Title: Metabolite levels across rice grain development (7 to 42 days after flowering) in two indica and two japonica cultivars, negative-ion LC-MS

Whole grains of four rice cultivars, indica 9311 and Qingfengai and japonica Nipponbare and Nongken 58, were sampled from field-grown plants at 7, 10, 14, 28 and 42 days after flowering. This series spans the early filling, reserve accumulation, desiccation and dormancy phases. Equal dry masses of freeze-dried grain were extracted with methanol and profiled by reverse-phase UHPLC-QTOF mass spectrometry in negative ion mode. Because the grain fills with starch and storage protein as it matures, levels of soluble metabolites per dry weight reflect both metabolism and this accumulation of reserves.

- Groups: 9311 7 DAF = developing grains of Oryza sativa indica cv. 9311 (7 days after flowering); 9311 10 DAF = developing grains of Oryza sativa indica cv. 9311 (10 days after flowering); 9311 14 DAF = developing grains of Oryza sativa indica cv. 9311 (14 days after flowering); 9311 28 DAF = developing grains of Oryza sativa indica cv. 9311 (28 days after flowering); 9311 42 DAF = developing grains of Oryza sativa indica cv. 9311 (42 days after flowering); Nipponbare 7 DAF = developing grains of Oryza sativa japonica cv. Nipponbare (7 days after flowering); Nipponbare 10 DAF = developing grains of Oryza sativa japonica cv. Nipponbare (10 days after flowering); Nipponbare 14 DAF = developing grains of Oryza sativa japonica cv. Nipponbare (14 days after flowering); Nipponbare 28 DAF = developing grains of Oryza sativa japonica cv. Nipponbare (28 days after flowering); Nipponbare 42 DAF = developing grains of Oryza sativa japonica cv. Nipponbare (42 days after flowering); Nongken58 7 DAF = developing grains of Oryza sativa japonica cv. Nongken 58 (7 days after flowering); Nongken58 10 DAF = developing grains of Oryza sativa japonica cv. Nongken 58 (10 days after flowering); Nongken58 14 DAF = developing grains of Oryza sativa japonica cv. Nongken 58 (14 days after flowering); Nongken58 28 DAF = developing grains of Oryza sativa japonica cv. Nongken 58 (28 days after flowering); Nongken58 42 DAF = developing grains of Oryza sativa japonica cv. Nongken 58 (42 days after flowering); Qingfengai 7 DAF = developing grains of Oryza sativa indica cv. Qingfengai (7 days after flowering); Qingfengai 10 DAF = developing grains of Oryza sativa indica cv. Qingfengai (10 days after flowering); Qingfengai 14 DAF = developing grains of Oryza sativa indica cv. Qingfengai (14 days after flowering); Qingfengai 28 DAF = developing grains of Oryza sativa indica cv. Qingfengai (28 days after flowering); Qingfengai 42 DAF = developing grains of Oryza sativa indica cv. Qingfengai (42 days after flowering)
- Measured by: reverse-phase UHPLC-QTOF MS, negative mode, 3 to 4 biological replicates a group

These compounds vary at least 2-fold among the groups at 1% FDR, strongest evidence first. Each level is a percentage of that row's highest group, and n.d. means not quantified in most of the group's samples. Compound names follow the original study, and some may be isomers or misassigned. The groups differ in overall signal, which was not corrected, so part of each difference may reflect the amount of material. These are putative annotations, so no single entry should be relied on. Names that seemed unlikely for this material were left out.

compound,9311 7 DAF,9311 10 DAF,9311 14 DAF,9311 28 DAF,9311 42 DAF,Nipponbare 7 DAF,Nipponbare 10 DAF,Nipponbare 14 DAF,Nipponbare 28 DAF,Nipponbare 42 DAF,Nongken58 7 DAF,Nongken58 10 DAF,Nongken58 14 DAF,Nongken58 28 DAF,Nongken58 42 DAF,Qingfengai 7 DAF,Qingfengai 10 DAF,Qingfengai 14 DAF,Qingfengai 28 DAF,Qingfengai 42 DAF
Malic acid,44,14,5,<1,<1,72,28,10,<1,<1,100,38,23,<1,<1,42,18,6,<1,<1
Succinic acid,86,44,15,<1,<1,81,51,23,2,<1,100,52,51,2,<1,58,24,7,<1,<1
3-O-Feruloylquinic acid,21,9,4,<1,<1,44,20,11,2,<1,100,45,29,2,2,16,9,6,1,<1
9-HOTrE,42,10,3,<1,1,46,15,6,<1,<1,100,21,12,<1,<1,9,3,1,<1,<1
1-O-Sinapoyl-beta-D-glucose,99,62,20,<1,<1,19,8,7,4,<1,22,15,13,1,<1,100,29,20,1,<1
Quinic acid,30,20,7,2,1,42,25,8,<1,<1,100,22,18,<1,<1,25,11,4,<1,<1
"Apigenin 6,8-di-C-arabinoside",3,5,13,29,14,<1,<1,<1,<1,<1,<1,<1,<1,<1,<1,7,57,39,100,100
Chrysoeriol C-glucoside,<1,<1,3,1,1,<1,<1,<1,<1,<1,<1,<1,<1,<1,<1,8,53,100,83,69
Glycerol 2-phosphate,100,51,10,<1,1,54,20,12,1,1,42,38,21,<1,<1,44,15,6,1,<1
Tyrosine,100,25,3,<1,<1,80,40,14,1,2,80,30,22,<1,1,45,8,3,1,2
9-HOTrE (tentative),33,57,55,2,2,61,49,100,2,2,97,43,28,2,2,14,12,7,<1,1
Isovitexin,17,6,4,<1,<1,100,42,38,4,3,17,14,6,2,2,35,23,18,7,4
Aspartic acid,76,21,4,2,2,75,31,15,2,3,100,32,16,<1,2,71,16,8,4,4
4-Hydroxycinnamic acid,27,25,5,1,1,68,28,10,2,2,100,75,20,2,2,13,8,5,2,1
Protocatechuic acid O-hexoside,55,33,12,2,3,100,65,34,6,3,90,57,35,5,3,31,8,4,2,1
Phenylalanine,61,26,9,2,2,68,48,30,2,2,100,36,36,1,3,50,15,8,4,2
Gluconic acid,84,75,44,4,5,80,60,42,9,3,93,100,76,4,3,46,39,35,5,2
Uridine,95,63,34,2,2,24,21,28,3,2,29,13,19,2,3,100,41,15,3,2
Salicylic acid 2-O-glucoside,67,62,18,4,3,44,12,11,6,3,85,100,29,10,5,38,8,2,4,2
Ferulic acid,29,21,5,3,2,54,20,7,4,3,100,35,20,4,5,19,10,9,6,5
Tricin 7-neohesperidoside,3,3,3,6,5,20,59,76,93,100,4,24,55,74,90,3,5,12,13,13
N-Acetylglutamic acid,40,23,12,5,4,77,78,42,8,3,79,30,37,6,3,100,68,31,6,3
Glutamine,84,81,27,4,6,44,44,100,11,7,55,75,43,4,8,71,33,40,8,7
13-HODE or 9-HODE,62,26,19,10,14,77,41,28,7,9,100,28,20,5,9,24,24,11,4,7
Citric acid,13,13,9,4,5,58,13,13,5,5,100,73,48,6,8,23,13,14,19,8
1-O-Feruloylglucose,88,76,29,7,7,62,25,23,26,13,100,68,59,15,8,98,39,38,16,6
Glucose 6-phosphate,85,46,19,12,10,63,27,21,14,9,100,51,21,10,10,32,16,11,9,9
Linolenic acid,57,37,23,25,27,92,58,34,16,14,100,71,51,18,22,48,26,17,12,10
Sinapic acid,100,92,7,1,1,70,65,8,2,2,14,3,35,3,2,22,18,20,2,<1
3'-AMP,87,100,88,20,13,60,39,41,15,18,52,27,32,12,11,57,35,25,31,22
Kynurenic acid,88,100,62,25,23,18,17,16,17,17,17,17,17,17,17,17,17,16,17,15
Tricin 7-O-(6''-sinapoyl)glucoside,22,23,21,21,20,23,41,57,84,64,22,22,22,56,100,22,38,71,65,38
Isocitric acid,20,19,8,7,9,48,9,9,7,6,100,53,33,7,6,20,17,19,10,11
Apigenin C-pentosyl-O-feruloylhexoside,15,14,17,41,46,8,14,13,8,9,8,8,8,10,14,18,62,87,100,80
Chrysoeriol 6-C-arabinoside-8-C-arabinoside,15,11,17,24,31,12,18,14,17,12,21,22,19,11,11,32,28,62,96,100
Isoorientin 2''-O-glucoside,59,46,100,19,13,79,97,39,13,12,98,44,27,14,13,97,41,38,60,11
Isoorientin C-hexoside C-hexoside,34,16,46,15,14,38,50,16,16,19,100,27,19,16,15,68,16,15,17,14
Xylose,81,100,35,26,11,27,19,28,11,5,30,21,24,30,5,58,29,29,13,9
Isoscoparin 2''-O-glucoside,40,39,34,24,14,100,34,23,15,14,95,26,22,28,15,15,16,17,15,13

Organic acids such as malate and succinate, and amino acids such as tyrosine, aspartate and phenylalanine, peak at 7 to 10 days and fall to a few percent of their maximum by 28 to 42 days in all four cultivars. Tricin 7-neohesperidoside instead rises steadily through development in Nipponbare and Nongken 58, but stays low in both indica cultivars. Apigenin 6,8-di-C-arabinoside is highest in Qingfengai at 28 to 42 days, lower in 9311 and barely detected in the japonica cultivars. Chrysoeriol C-glucoside is largely confined to Qingfengai, where it peaks at 14 days.